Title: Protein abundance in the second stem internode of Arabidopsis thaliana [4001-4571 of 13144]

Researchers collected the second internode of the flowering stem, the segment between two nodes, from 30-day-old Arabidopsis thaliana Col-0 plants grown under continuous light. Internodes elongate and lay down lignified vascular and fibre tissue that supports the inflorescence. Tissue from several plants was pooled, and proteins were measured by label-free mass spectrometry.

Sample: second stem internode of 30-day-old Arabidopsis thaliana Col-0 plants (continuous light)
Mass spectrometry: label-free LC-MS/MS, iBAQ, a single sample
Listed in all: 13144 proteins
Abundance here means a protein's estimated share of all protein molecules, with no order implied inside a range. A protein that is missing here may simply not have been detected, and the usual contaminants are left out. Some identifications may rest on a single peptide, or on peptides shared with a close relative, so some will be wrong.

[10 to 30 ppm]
4CLL9 (4-coumarate--CoA ligase-like 9); AAK6 (Adenylate kinase isoenzyme 6 homolog); AAPT1 (Choline/ethanolaminephosphotransferase 1); ABA4 (Protein ABA DEFICIENT 4, chloroplastic); ABCG12 (ABC transporter G family member 12); ABH1 (Nuclear cap-binding protein subunit 1); ACBP1 (Acyl-CoA-binding domain-containing protein 1); ACER (Alkaline ceramidase); ACH2 (Acyl-CoA hydrolase 2); ADF4 (Actin-depolymerizing factor 4); AGD6 (Probable ADP-ribosylation factor GTPase-activating protein AGD6); AHB2 (Anaerobic nitrite reductase AHB2); AHP2 (Histidine-containing phosphotransfer protein 2); AIG2A (Protein AIG2 A); AL7 (PHD finger protein ALFIN-LIKE 7); ALAAT2 (Alanine aminotransferase 2, mitochondrial).
ALB3 (Inner membrane protein ALBINO3, chloroplastic); AMC9 (Metacaspase-9); AMT2 (Ammonium transporter 2); AP3M (AP-3 complex subunit mu); APC1 (Calcium-dependent mitochondrial ATP-magnesium/phosphate carrier protein 1); APUM2 (Pumilio homolog 2); ARAC6 (Rac-like GTP-binding protein ARAC6); ARC6 (Protein ACCUMULATION AND REPLICATION OF CHLOROPLASTS 6, chloroplastic); ARL2 (ADP-ribosylation factor-like protein 2); ARP3 (Actin-related protein 3); ASB1 (Anthranilate synthase beta subunit 1, chloroplastic); ASIL1 (Trihelix transcription factor ASIL1); ASN3 (Asparagine synthetase [glutamine-hydrolyzing] 3); At1g01210 (DNA-directed RNA polymerase subunit); At1g02080 (Uncharacterized protein At1g02080); At1g04290 ((thale cress) hypothetical protein).
At1g06440 ((thale cress) hypothetical protein); At1g06900 (Nardilysin-like); At1g07990 (Uncharacterized protein At1g07990); At1g09390 (GDSL esterase/lipase At1g09390); At1g09440 (non-specific serine/threonine protein kinase); At1g09740 ((thale cress) hypothetical protein); At1g10310 (NADPH-dependent pterin aldehyde reductase); At1g12850 (At1g12850/F13K23_8); At1g14010 (Transmembrane emp24 domain-containing protein p24delta7); At1g14060 ((thale cress) hypothetical protein); At1g14340 ((thale cress) hypothetical protein); At1g15790 (F7H2.13 protein); At1g16870 (Small ribosomal subunit protein mS29); At1g23180 (ARM repeat superfamily protein); AT1G25211; At1g26160 (5'-deoxynucleotidase).
At1g27020 (2-oxoadipate dioxygenase/decarboxylase); At1g29370 (GBF-interacting protein 1 N-terminal domain-containing protein); At1g29840 (Alpha/beta-Hydrolases superfamily protein); At1g30890 (Integral membrane HRF1 family protein); At1g33680 (KH domain-containing protein); At1g33780 (Electron transporter, putative (DUF179)); At1g36050 (Uncharacterized protein At1g36050); At1g47278 (IMS import disulfide relay-system CHCH-CHCH-like Cx9C domain-containing protein); At1g47640 (BOS complex subunit TMEM147); At1g48090 (Calcium-dependent lipid-binding family protein); At1g48210 (Protein kinase superfamily protein); AT1G51805; At1g56145 (non-specific serine/threonine protein kinase); At1g56423 (Uncharacterized protein); At1g56660 (Uncharacterized protein); At1g59520 ((thale cress) hypothetical protein).
At1g59960 (NADP-dependent oxidoreductase domain-containing protein); At1g60990 (Putative transferase At1g60990, chloroplastic); At1g62780 (Dimethylallyl, adenosine tRNA methylthiotransferase); At1g63830 (PLAC8 family protein); At1g64390 (Endoglucanase 6); At1g64880 (S5 DRBM domain-containing protein); AT1G65540; At1g65900 (Plant/protein); At1g66080 (Uncharacterized protein); At1g66530 (Arginine--tRNA ligase, cytoplasmic); At1g67865 (At1g67862/At1g67862); At1g68185 (Ubiquitin-like superfamily protein); At1g71790 (F-actin-capping protein subunit beta); At1g72175 (E3 ubiquitin-protein ligase RNF170-like protein (DUF 1232)); At1g72410 (COP1-interacting protein-like protein); At1g72480 (Uncharacterized protein At1g72480).
At1g75510 (At1g75700); At1g76460 (AT1G76460 protein); AT1G77420; At1g78040 (Pollen Ole e 1 allergen and extensin family protein); At1g78520 (Carbohydrate-binding X8 domain superfamily protein); AT1G78880; AT1G79070; At2g01070 (Lung seven transmembrane receptor family protein); At2g16710 (Iron-sulfur assembly protein IscA-like 1, mitochondrial); At2g16790 (Gluconokinase); At2g18510 (Splicing factor 3B subunit 4); At2g19680 (Copia-like retroelement pol polyprotein); At2g20010 (Gls protein (DUF810)); At2g20560 (J domain-containing protein); At2g20920 ((thale cress) hypothetical protein); At2g20940 (DUF1279 domain-containing protein).
At2g34300 (Probable methyltransferase PMT25); At2g34310 (Uncharacterized protein); At2g36360 (AT2G36360 protein); At2g37050 (Putative receptor-like protein kinase); At2g37240 (Thioredoxin-like protein AAED1, chloroplastic); At2g38000 (Chaperone protein dnaJ-like protein); At2g38770 (Uncharacterized protein At2g38770); At2g38840 (Putative guanylate binding protein); At2g39630 (Nucleotide-diphospho-sugar transferases superfamily protein); At2g39805 (Protein YIP); At2g41600 (Mitochondrial glycoprotein family protein); At2g43780 (At2g43780/F18O19.11); At2g44360 (Ecotropic viral integration site protein); At2g44525 (NADH dehydrogenase [ubiquinone] 1 alpha subcomplex assembly factor 3); At2g46100 ((thale cress) hypothetical protein); At2g46630 (Putative extensin).
At2g46780 (RRM domain-containing protein); At3g01800 (Ribosome-recycling factor, chloroplastic); At3g03590 (DM2 domain-containing protein); At3g04480 (Diphthine--ammonia ligase); At3g05100 (Methyltransferase type 12 domain-containing protein); At3g05520 (F-actin-capping protein subunit alpha); At3g05600 (soluble epoxide hydrolase); At3g06410 (Zinc finger CCCH domain-containing protein 34); At3g07140 (GPI transamidase component Gpi16 subunit family protein); At3g07180 (GPI transamidase component PIG-S-like protein); At3g07568 ((thale cress) hypothetical protein); At3g08840 (D-alanine-D-alanine ligase family); At3g10770 (Single-stranded nucleic acid binding R3H protein); At3g12010 (C18orf8); At3g13410 (2-C-methyl-D-erythritol 4-phosphate cytidylyltransferase); At3g13800 (At3g13800).
At3g13845 ((thale cress) hypothetical protein); At3g17770 (At3g17770); At3g18790 ((thale cress) hypothetical protein); At3g18940 (Uncharacterized protein At3g18940); At3g19950 (E3 ubiquitin-protein ligase RING1-like); At3g22290 (Endoplasmic reticulum vesicle transporter protein); At3g23310 (non-specific serine/threonine protein kinase); At3g23325 (Uncharacterized protein At3g23325); At3g25150 (AT3g25150/MJL12_9); At3g25680 (SLH domain protein); At3g28220 (AT3g28220/T19D11_3); At3g29075 (Glycine-rich protein); At3g33530 (Transducin family protein / WD-40 repeat family protein); At3g44380 (Water stress and hypersensitive response domain-containing protein); At3g46100 (Histidine--tRNA ligase, chloroplastic/mitochondrial); At3g46630 (Uncharacterized protein).
At3g50280 (Uncharacterized acetyltransferase At3g50280); At3g51130 (PHAF1 protein At3g51130); At3g51250 (Senescence/dehydration-associated protein At3g51250); AT3G51610; At3g52390 (At3g52390); At3g55290 ((thale cress) hypothetical protein); At3g62010 (Metal ion-binding protein); AT3G62840; At4g01130 (GDSL esterase/lipase At4g01130); At4g01290 (Uncharacterized protein At4g01290); At4g01410 (At4g01410); At4g02860 (Uncharacterized protein At4g02860); At4g05090 (Putative 3'(2'),5'-bisphosphate nucleotidase, mitochondrial); At4g05540 (P-loop containing nucleoside triphosphate hydrolases superfamily protein); At4g06744 (Uncharacterized protein At4g06744); At4g08310 (AT4G08310 protein).
At4g08320 (TPR8); At4g09520 (Uncharacterized protein AT4g09520); At4g10140 ((thale cress) hypothetical protein); At4g10280 ((thale cress) hypothetical protein); At4g10360 (AT4G10360 protein); At4g12130 (Putative transferase At4g12130, mitochondrial); At4g12300 (Cytochrome P450); At4g12790 (GPN-loop GTPase 3); At4g12830 (AT4g12830/T20K18_180); At4g14360 (Probable methyltransferase PMT3); At4g16510 (YbaK/aminoacyl-tRNA synthetase-associated domain-containing protein); At4g18596 (Pollen-specific protein-like At4g18596); At4g20840 (Berberine bridge enzyme-like 21); At4g21660 (Spliceosome associated protein-like); At4g24290 (MACPF domain-containing protein At4g24290); At4g25770 ((thale cress) hypothetical protein).
At4g26790 (GDSL esterase/lipase At4g26790); At4g27270 (Probable NAD(P)H dehydrogenase (quinone) FQR1-like 1); At4g28480 (DNAJ heat shock family protein); At4g30490 (AFG1-like ATPase family protein); At4g31130 ((thale cress) hypothetical protein); At4g33490 (Eukaryotic aspartyl protease family protein); At4g33625 (At4g33625); At4g33740 (Myb-like protein X); At4g34412 (At4g34412); At4g35850 (Pentatricopeptide repeat-containing protein At4g35850, mitochondrial); At4g37190 (Protein misato homolog 1); At5g01390 (J domain-containing protein); At5g02740 (Uncharacterized protein At5g02740); At5g05950 ((thale cress) hypothetical protein); At5g06480 (At5g06480); At5g06660 (Calcium load-activated calcium channel).
At5g07360 (Amidase family protein); AT5G08570; At5g08650 (Translation factor GUF1 homolog, chloroplastic); At5g10050 (3-oxoacyl-[acyl-carrier-protein] reductase); At5g10090 (Uncharacterized protein At5g10090); At5g11890 (EMB3135); At5g13560 (At5g13560); At5g14170 (SWI/SNF complex component SNF12 homolog); At5g15610 (Uncharacterized protein At5g15610); At5g15870 (glucan endo-1,3-beta-D-glucosidase); At5g16040 (At5g16040); At5g16870 (peptidyl-tRNA hydrolase); At5g16940 (Carbon-sulfur lyase); At5g18200 (ADP-glucose phosphorylase); At5g18500 (Probable receptor-like protein kinase At5g18500); At5g19050 (Uncharacterized protein).
At5g19230 (Uncharacterized GPI-anchored protein At5g19230); AT5G19290; At5g22020 (At5g22020); AT5G22870; At5g23390 (AT5g23390/T32G24_2); At5g23575 (Uncharacterized protein At5g23575); At5g25070 (Neurofilament light protein); At5g27560 (DUF1995 domain protein, putative (DUF1995)); AT5G35430; At5g38640 (Translation initiation factor eIF2B subunit delta); At5g38890 (At5g38890); At5g39090 (Uncharacterized protein); At5g40080 (Uncharacterized protein); At5g42250 (Alcohol dehydrogenase-like 7); At5g44730 ((thale cress) hypothetical protein); At5g48370 (HotDog ACOT-type domain-containing protein).
At5g49215 (Pectin lyase-like superfamily protein); At5g49540 (ER membrane protein complex subunit 6); At5g51880 (Fe2OG dioxygenase domain-containing protein); At5g51950 (Uncharacterized protein At5g51950); At5g53330 ((thale cress) hypothetical protein); At5g54855 (AT1g27100/T7N9_16); At5g55960 (Transmembrane protein 245); AT5G56020; At5g58110 (AT5g58110/k21l19_90); AT5G58740; AT5G59840; At5g61220 ((thale cress) hypothetical protein); AT5G63040; At5g64270 (Nuclear protein-like); AT5G64670; At5g64816 (Uncharacterized protein At5g64816).
At5g65950 (Uncharacterized protein At5g65950); At5g66090 (Cell wall integrity/stress response component); At5g66550 (Maf-like protein); AT5G66860; At5g67130 (PI-PLC X domain-containing protein At5g67130); At5g67290 (Uncharacterized protein At5g67290); ATE1; ATP1 (Probable pterin-4-alpha-carbinolamine dehydratase, chloroplastic); ATP23 (Mitochondrial inner membrane protease ATP23); BAG4 (BAG family molecular chaperone regulator 4); BGLU33 (Beta-glucosidase 33); BIG2 (Brefeldin A-inhibited guanine nucleotide-exchange protein 2); BIR2 (Inactive LRR receptor-like serine/threonine-protein kinase BIR2); BOR1 (Boron transporter 1); BSK8 (Serine/threonine-protein kinase BSK8); CALS10 (Callose synthase 10).
CAR7 (Protein C2-DOMAIN ABA-RELATED 7); CBP60B (Calmodulin-binding protein 60 B); CBSCBSPB3 (CBS domain-containing protein CBSCBSPB3); CBSDUF1 (DUF21 domain-containing protein At4g14240); CBSX1 (CBS domain-containing protein CBSX1, chloroplastic); CCR4-1 (Carbon catabolite repressor protein 4 homolog 1); CCR4-4 (Carbon catabolite repressor protein 4 homolog 4); CDKC-2 (Cyclin-dependent kinase C-2); CER3 (Very-long-chain aldehyde decarbonylase CER3); CESA6 (Cellulose synthase A catalytic subunit 6 [UDP-forming]); CHI3 (Probable chalcone--flavanone isomerase 3); CHLG (Chlorophyll synthase, chloroplastic); CHLH (Magnesium-chelatase subunit ChlH, chloroplastic); CKL3 (Casein kinase 1-like protein 3); CLC-C (Chloride channel protein CLC-c); CLPC2 (Chaperone protein ClpC2, chloroplastic).
CLPX1 (CLP protease regulatory subunit CLPX1, mitochondrial); COAD (Phosphopantetheine adenylyltransferase); COG6 (Conserved oligomeric Golgi complex subunit 6); COG8 (Conserved oligomeric Golgi complex subunit 8); COQ3 (Ubiquinone biosynthesis O-methyltransferase, mitochondrial); COR15A (Protein COLD-REGULATED 15A, chloroplastic); COX11 (Cytochrome c oxidase assembly protein COX11, mitochondrial); CPP1 (Protein CHAPERONE-LIKE PROTEIN OF POR1, chloroplastic); CPSF100 (Cleavage and polyadenylation specificity factor subunit 2); CRK10 (Cysteine-rich receptor-like protein kinase 10); CRRSP55 (Cysteine-rich repeat secretory protein 55); CRSP (CO(2)-response secreted protease); CSN2 (COP9 signalosome complex subunit 2); CSN4 (COP9 signalosome complex subunit 4); CSN8 (COP9 signalosome complex subunit 8); CTPA1 (Carboxyl-terminal-processing peptidase 1, chloroplastic).
CTPA2 (Carboxyl-terminal-processing peptidase 2, chloroplastic); CuAOgamma1 (Amine oxidase [copper-containing] gamma 1); CUL3A (Cullin-3A); CYP23 (Peptidyl-prolyl cis-trans isomerase CYP23); CYP705A33; CYP71B6 (Cytochrome P450 71B6); CYP97A3 (Protein LUTEIN DEFICIENT 5, chloroplastic); CYS5 (Cysteine proteinase inhibitor 5); CYSTM9 (Protein CYSTEINE-RICH TRANSMEMBRANE MODULE 9); DAPB3 (Dihydrodipicolinate reductase-like protein CRR1, chloroplastic); DBR1 (Lariat debranching enzyme); DEK2 (DEK domain-containing chromatin-associated protein 2); DER2.1 (Derlin-2.1); DGK5 (Diacylglycerol kinase 5); DHDPS1 (4-hydroxy-tetrahydrodipicolinate synthase 1, chloroplastic); DJA6 (Chaperone protein dnaJ A6, chloroplastic).
DOT2 (SART-1 family protein DOT2); DPL1 (Sphingosine-1-phosphate lyase); DTX13 (Protein DETOXIFICATION 13); DWA2 (WD repeat-containing protein DWA2); E1-BETA-2 (Pyruvate dehydrogenase E1 component subunit beta-3, chloroplastic); EBS (Chromatin remodeling protein EBS); ECA2 (Calcium-transporting ATPase 2, endoplasmic reticulum-type); ECT2 (YTH domain-containing protein ECT2); EDS1 (Protein EDS1); emb1303; ERDJ2B (DnaJ protein ERDJ2B); ERF1-3 (Eukaryotic peptide chain release factor subunit 1-3); EXLA2 (Expansin-like A2); EXPA13 (Expansin-A13); FATA (Oleoyl-acyl carrier protein thioesterase 1, chloroplastic); FATA2 (Oleoyl-acyl carrier protein thioesterase 2, chloroplastic).
FDH (3-ketoacyl-CoA synthase 10); FHIT (Bifunctional bis(5'-adenosyl)-triphosphatase/adenylylsulfatase FHIT); FIM5 (Fimbrin-5); FKFBP (6-phosphofructo-2-kinase/fructose-2,6-bisphosphatase); FMOGS-OX2 (Flavin-containing monooxygenase FMO GS-OX2); FPP7 (Filament-like plant protein 7); FTRA1 (Ferredoxin-thioredoxin reductase subunit A1, chloroplastic); FTSHI2 (Probable inactive ATP-dependent zinc metalloprotease FTSHI 2, chloroplastic); FUC1 (Alpha-L-fucosidase 1); FYPP1 (Phytochrome-associated serine/threonine-protein phosphatase 1); GASA10 (Gibberellin-regulated protein 10); GATC (Glutamyl-tRNA(Gln) amidotransferase subunit C, chloroplastic/mitochondrial); GATL1 (Probable galacturonosyltransferase-like 1); GAUT1 (Polygalacturonate 4-alpha-galacturonosyltransferase); GAUT11 (Hexosyltransferase GAUT11); GAUT8 (Galacturonosyltransferase 8).
GC5 (Golgin candidate 5); GC6 (Golgin candidate 6); GIF2 (GRF1-interacting factor 2); GMT1 (Glycosylinositol phosphorylceramide mannosyl transferase 1); GNL1 (ARF guanine-nucleotide exchange factor GNL1); GOS12 (Golgi SNAP receptor complex member 1-2); GRIP (Protein GRIP); GSTU18 (Glutathione S-transferase U18); GSTU27 (Glutathione S-transferase U27); HCC1 (Protein SCO1 homolog 1, mitochondrial); HDA14 (Histone deacetylase 14, chloroplastic); HDA19 (Histone deacetylase 19); HDA5 (Histone deacetylase 5); HERK1 (Receptor-like protein kinase HERK 1); HLP (Large ribosomal subunit protein uL14mz); HMA1 (Probable cadmium/zinc-transporting ATPase HMA1, chloroplastic).
HOZ (Non-canonical heme oxygenase HOZ, chloroplastic); IAR1 (IAA-alanine resistance protein 1); IMP1B (Mitochondrial ATP-independent inner membrane protease subunit 2); IMPA3 (Importin subunit alpha-3); IMPA6 (Importin subunit alpha-6); IMPDH (Inosine-5'-monophosphate dehydrogenase 1); INVB (Probable alkaline/neutral invertase B); IPK (Isopentenyl phosphate kinase); IPP2 (Isopentenyl-diphosphate Delta-isomerase II, chloroplastic); ISA1 (Isoamylase 1, chloroplastic); ISA2 (Isoamylase 2, chloroplastic); KAT5 (3-ketoacyl-CoA thiolase 5, peroxisomal); KIN11 (SNF1-related protein kinase catalytic subunit alpha KIN11); KIN13A (Kinesin-like protein KIN-13A); KIN13B (Kinesin-like protein KIN-13B); KIN14M (Kinesin-like protein KIN-14M).
KIN7K (Kinesin-like protein KIN-7K, chloroplastic); KINB1 (SNF1-related protein kinase regulatory subunit beta-1); KINB2 (SNF1-related protein kinase regulatory subunit beta-2); KNAT4 (Homeobox protein knotted-1-like 4); KOC1 (Protein KINASE OF THE OUTER CHLOROPLAST MEMBRANE 1); KTI1 (Kunitz trypsin inhibitor 1); LAMP1 (Probable glutamate carboxypeptidase LAMP1); LARP6B (La-related protein 6B); LCMT1 (Leucine carboxyl methyltransferase 1 homolog); LCY1 (Lycopene beta cyclase, chloroplastic); LPAT1 (1-acyl-sn-glycerol-3-phosphate acyltransferase LPAT1, chloroplastic); LPPG (Lipid phosphate phosphatase gamma); LSH10 (Protein LIGHT-DEPENDENT SHORT HYPOCOTYLS 10); LSM5 (Sm-like protein LSM5); LSM8 (Sm-like protein LSM8); LST8-1 (Target of rapamycin complex subunit LST8-1).
LTD (Protein LHCP TRANSLOCATION DEFECT); LTPG12 (Non-specific lipid transfer protein GPI-anchored 12); MAM3 (Methylthioalkylmalate synthase 3, chloroplastic); MAN2 (Mannan endo-1,4-beta-mannosidase 2); MAP1D (Methionine aminopeptidase 1D, chloroplastic/mitochondrial); MBF1A (Multiprotein-bridging factor 1a); MOCS3 (Adenylyltransferase and sulfurtransferase MOCS3); MORF1 (Multiple organellar RNA editing factor 1, mitochondrial); MSL1 (Mechanosensitive ion channel protein 1, mitochondrial); MSL10 (Mechanosensitive ion channel protein 10); MSRB1 (Peptide methionine sulfoxide reductase B1, chloroplastic); MSSP2 (Monosaccharide-sensing protein 2); MTERF4 (Transcription termination factor MTERF4, chloroplastic); MTV1 (Protein MODIFIED TRANSPORT TO THE VACUOLE 1); NCBP (Eukaryotic translation initiation factor NCBP); NEK7 (Serine/threonine-protein kinase Nek7).
NFD3 (Small ribosomal subunit protein uS11m); NHX1 (Sodium/hydrogen exchanger 1); NPSN12 (Novel plant SNARE 12); NRPB1 (DNA-directed RNA polymerase II subunit RPB1); NSI (GCN5-related N-acetyltransferase 2, chloroplastic); NUDT11 (Nudix hydrolase 11); NUDT20 (Nudix hydrolase 20, chloroplastic); NUP155 (Nuclear pore complex protein NUP155); NUP54 (Nuclear pore complex protein NUP54); NUP58 (Nuclear pore complex protein NUP58); NUP93A (Nuclear pore complex protein NUP93A); OFUT1 (O-fucosyltransferase 1); OFUT15 (O-fucosyltransferase 15); OPT3 (Oligopeptide transporter 3); ORP3B (Oxysterol-binding protein-related protein 3B); OTU5 (OVARIAN TUMOR DOMAIN-containing deubiquitinating enzyme 5).
P4H7 (Probable prolyl 4-hydroxylase 7); PAB5 (Polyadenylate-binding protein 5); PAP18 (Purple acid phosphatase 18); PAS1 (Peptidyl-prolyl cis-trans isomerase PASTICCINO1); PATL6 (Patellin-6); PBE2 (Proteasome subunit beta type-5-B); PCO3 (Plant cysteine oxidase 3); PDIL5-3 (Protein disulfide-isomerase 5-3); PDLP2 (Plasmodesmata-located protein 2); PDS5C (Sister chromatid cohesion protein PDS5 homolog C); PDX2 (Probable pyridoxal 5'-phosphate synthase subunit PDX2); PER47 (Peroxidase 47); PES1 (Phytyl ester synthase 1, chloroplastic); PEX11C (Peroxisomal membrane protein 11C); PEX14 (Peroxisomal membrane protein PEX14); PFD1 (Prefoldin subunit 1).
PFK4 (ATP-dependent 6-phosphofructokinase 4, chloroplastic); PFK6 (ATP-dependent 6-phosphofructokinase 6); PGL5 (Probable 6-phosphogluconolactonase 5); PGPS1 (CDP-diacylglycerol--glycerol-3-phosphate 3-phosphatidyltransferase 1, chloroplastic/mitochondrial); PHOX4 (Protein PHOX4); PME34 (Probable pectinesterase/pectinesterase inhibitor 34); PME8 (Probable pectinesterase 8); PMI1 (Protein PLASTID MOVEMENT IMPAIRED 1); PNSB5 (Photosynthetic NDH subunit of subcomplex B 5, chloroplastic); PNSL2 (Photosynthetic NDH subunit of lumenal location 2, chloroplastic); POT13 (Potassium transporter 13); PP2A2 (Serine/threonine-protein phosphatase PP2A-2 catalytic subunit); PRA1E (PRA1 family protein E); PRN2 (Pirin-like protein 2); PRP31 (U4/U6 small nuclear ribonucleoprotein Prp31 homolog); PSA2 (Protein PHOTOSYSTEM I ASSEMBLY 2, chloroplastic).
PTAC12 (Protein PLASTID TRANSCRIPTIONALLY ACTIVE 12, chloroplastic); PTAC6 (PLASTID TRANSCRIPTIONALLY ACTIVE protein 6, chloroplastic); PUB4 (U-box domain-containing protein 4); PUR3 (Phosphoribosylglycinamide formyltransferase, chloroplastic); PUX3 (Plant UBX domain-containing protein 3); PUX5 (Plant UBX domain-containing protein 5); PUX8 (Plant UBX domain-containing protein 8); PVA43 (Vesicle-associated protein 4-3); PXN (Peroxisomal nicotinamide adenine dinucleotide carrier); PYRR (Riboflavin biosynthesis protein PYRR, chloroplastic); QS (Quinolinate synthase, chloroplastic); RABA5C (Ras-related protein RABA5c); RABD1 (Ras-related protein RABD1); RABD2A (Ras-related protein RABD2a); RABE1D (Ras-related protein RABE1d); RABG3B (Ras-related protein RABG3b).
RABG3D (Ras-related protein RABG3d); RALFL22 (Protein RALF-like 22); RAR1 (Cysteine and histidine-rich domain-containing protein RAR1); RBL15 (Rhomboid-like protein 15); RBOHD (Respiratory burst oxidase homolog protein D); RBP47C (Polyadenylate-binding protein RBP47C); RD22 (BURP domain protein RD22); REC2 (Protein REDUCED CHLOROPLAST COVERAGE 2); REM19 (B3 domain-containing protein REM19); RH20 (DEAD-box ATP-dependent RNA helicase 20); RH21 (DEAD-box ATP-dependent RNA helicase 21); RH52 (DEAD-box ATP-dependent RNA helicase 52); RHON1 (Rho-N domain-containing protein 1, chloroplastic); RIBA1 (Bifunctional riboflavin biosynthesis protein RIBA 1, chloroplastic); RKL1 (Probable inactive receptor kinase At1g48480); RLPH2 (Tyrosine-protein phosphatase RLPH2).
RNS2 (Ribonuclease 2); ROPGAP5 (Rho GTPase-activating protein 5); RPL10AC (Large ribosomal subunit protein uL1x); RPL2-N (Large ribosomal subunit protein uL2mz, N-terminal part); RPL9D (Large ribosomal subunit protein uL6x); RPP1C (Large ribosomal subunit protein P1y); RPP8 (Disease resistance protein RPP8); RPS11B (Small ribosomal subunit protein uS17y); RPS12 (Small ribosomal subunit protein uS12m); RPS16-2 (Small ribosomal subunit protein bS16m/bS16c); RPS17D (Small ribosomal subunit protein eS17w); RPS26A (Small ribosomal subunit protein eS26y); RPS4D (Small ribosomal subunit protein eS4x); RPS5B (Small ribosomal subunit protein uS7y); RPS9C (Small ribosomal subunit protein uS4y); RPS9M (Small ribosomal subunit protein uS9m).
RPT2 (Root phototropism protein 2); RPT4B (26S proteasome regulatory subunit S10B homolog B); RRP46 (Exosome complex exonuclease RRP46 homolog); RTM1 (Protein RESTRICTED TEV MOVEMENT 1); RZ1C (Glycine-rich RNA-binding protein RZ1C); SARD4 (Protein SAR DEFICIENT 4); SAT3 (Serine acetyltransferase 3, mitochondrial); SAT32; SBT2.1 (Subtilisin-like protease SBT2.1); SBT2.2 (Subtilisin-like protease SBT2.2); SCL30 (Serine/arginine-rich SC35-like splicing factor SCL30); SEC23A (Protein transport protein SEC23 A); SECE1 (Preprotein translocase subunit SECE1); SFP1 (Sugar transporter ERD6-like 17); SG1 (protein SLOW GREEN 1, chloroplastic); SGR6 (Protein SHOOT GRAVITROPISM 6).
SKIP (SNW/SKI-interacting protein); SKL1 (Probable inactive shikimate kinase like 1, chloroplastic); SMC3 (Structural maintenance of chromosomes protein 3); SNAT2 (GCN5-related N-acetyltransferase 1, chloroplastic); SPK1 (Guanine nucleotide exchange factor SPIKE 1); SQD2 (Sulfoquinovosyl transferase SQD2); SR45 (Serine/arginine-rich splicing factor SR45); SRP14 (Signal recognition particle 14 kDa protein); SRP9 (Signal recognition particle 9 kDa protein); SS4 (Probable starch synthase 4, chloroplastic/amyloplastic); SSL4 (Protein STRICTOSIDINE SYNTHASE-LIKE 4); SSRP1 (FACT complex subunit SSRP1); STY17 (Serine/threonine-protein kinase STY17); SUC4 (Sucrose transport protein SUC4); SYP43 (Syntaxin-43); SYP61 (Syntaxin-61).
TAAC (Thylakoid ADP,ATP carrier protein, chloroplastic); TAF15B (Transcription initiation factor TFIID subunit 15b); TBL39 (Protein trichome birefringence-like 39); TFIIB1 (Transcription initiation factor IIB-1); TIC21 (Protein TIC 21, chloroplastic); TIC22L (Protein TIC 22-like, chloroplastic); TIM50 (Mitochondrial import inner membrane translocase subunit TIM50); TIP41L (TIP41-like protein); TKPR2 (Tetraketide alpha-pyrone reductase 2); TMK3 (Receptor-like kinase TMK3); TMK4 (Receptor-like kinase TMK4); TOL6 (TOM1-like protein 6); TOM2A (Tobamovirus multiplication protein 2A); TOPP1 (Serine/threonine-protein phosphatase PP1 isozyme 1); TPK1 (Thiamine pyrophosphokinase 1); TPR2 (Topless-related protein 2).
TRX9 (Thioredoxin H9); U2AF35B (Splicing factor U2af small subunit B); U2AF65B (Splicing factor U2af large subunit B); UGD1 (UDP-glucose 6-dehydrogenase 1); UGT71B7 (UDP-glycosyltransferase 71B7); UKL3 (Uridine kinase-like protein 3); UMK1 (Probable UMP-CMP kinase 1); VAD1 (Protein VASCULAR ASSOCIATED DEATH 1, chloroplastic); VAMP726 (Putative vesicle-associated membrane protein 726); VIII-1 (Myosin-1); VIP2 (Inositol hexakisphosphate and diphosphoinositol-pentakisphosphate kinase VIP2); VPS24-1 (Vacuolar protein sorting-associated protein 24 homolog 1); VPS35C (Vacuolar protein sorting-associated protein 35C); VPS45 (Vacuolar protein sorting-associated protein 45 homolog); VPS52 (Vacuolar protein sorting-associated protein 52 A); VPS54 (Vacuolar protein sorting-associated protein 54, chloroplastic).
VSR6 (Vacuolar-sorting receptor 6); VTI12 (Vesicle transport v-SNARE 12); WAT1 (Protein WALLS ARE THIN 1); WCRKC1 (Thioredoxin-like 3-1, chloroplastic); WIN2 (Probable protein phosphatase 2C 59); WPP1 (WPP domain-containing protein 1); XTH8 (Probable xyloglucan endotransglucosylase/hydrolase protein 8); ycf3 (Photosystem I assembly protein Ycf3); YSL6 (Probable metal-nicotianamine transporter YSL6); Z-ISO (15-cis-zeta-carotene isomerase, chloroplastic); ZEU1 (Thymidylate kinase).